== Metabolites in 50% fetal bovine serum medium after 24-h Candida albicans biofilm growth compared with uninoculated medium ==

Candida albicans SC5314 was grown as a biofilm on coverslips for 24 hours at 37 °C in a medium of 50% fetal bovine serum. The culture supernatant was compared with the same medium incubated without cells. The metabolites were measured by GC-Orbitrap mass spectrometry after trimethylsilyl derivatization and matched to authentic standards. Because the medium is serum, metabolites that fall in the spent supernatant are mostly serum nutrients taken up or converted by the fungus.

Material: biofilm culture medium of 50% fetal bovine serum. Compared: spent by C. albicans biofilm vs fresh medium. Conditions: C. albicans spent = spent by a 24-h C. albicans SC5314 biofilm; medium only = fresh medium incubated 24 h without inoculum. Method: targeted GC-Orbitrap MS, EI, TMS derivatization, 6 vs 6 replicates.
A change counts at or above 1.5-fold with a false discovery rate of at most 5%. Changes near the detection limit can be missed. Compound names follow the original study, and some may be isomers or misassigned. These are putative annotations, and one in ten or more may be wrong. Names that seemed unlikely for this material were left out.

Of 12 compounds compared, none was higher and 4 lower in “C. albicans spent” than in “medium only”.

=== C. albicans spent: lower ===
Fructose: 160x, 6/6 agree; Glutamic acid: 3.6x, 6/6 agree; Serine: 3.5x, 6/6 agree; Isoleucine: 2.8x, 6/6 agree.

Fructose is the most strongly depleted compound, far more than any amino acid, consistent with rapid sugar use by the yeast. Serine, glutamic acid and isoleucine also fall by a few-fold, pointing to uptake of amino acids as carbon and nitrogen sources during biofilm growth. The six replicates per condition are technical repeats.